**Polar metabolites in serum of young Hu sheep (negative-ion LC-MS)**

Blood serum was taken from 5-month-old Hu sheep in the control group of a study on an inactivated pseudorabies vaccine. Pseudorabies virus is an alphaherpesvirus, the cause of Aujeszky's disease, and can infect sheep, where the disease is usually fatal. Serum was extracted with cold methanol and profiled by reverse-phase liquid chromatography–mass spectrometry in negative-ion mode.

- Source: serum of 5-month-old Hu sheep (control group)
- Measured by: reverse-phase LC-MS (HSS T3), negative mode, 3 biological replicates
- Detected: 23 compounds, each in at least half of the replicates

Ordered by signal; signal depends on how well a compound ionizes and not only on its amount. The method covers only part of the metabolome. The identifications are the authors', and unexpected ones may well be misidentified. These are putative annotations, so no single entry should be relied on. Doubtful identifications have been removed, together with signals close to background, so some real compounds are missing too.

- Citric acid
- Glutamic acid
- Phosphate
- Phenylacetylglycine
- Arginine
- Malic acid
- Allantoin
- Histidine
- Adrenic acid
- 3-Hydroxybutyric acid
- Pyruvic acid
- Tryptophan
- Gluconic acid
- Citrulline
- Glucuronic acid
- Aspartic acid
- 13-HODE
- Taurine
- Hydroxyphenyllactic acid
- Pseudouridine
- Pantothenic acid
- 9,10-DiHOME
- Glutaric acid

Organic acids dominate the top of the list: citric and malic acid from the citric acid cycle, pyruvic acid, and the ketone body 3-hydroxybutyric acid, which is typical of ruminant blood. Phenylacetylglycine is a glycine conjugate of a gut microbial product of phenylalanine and is prominent in ruminant and rodent body fluids.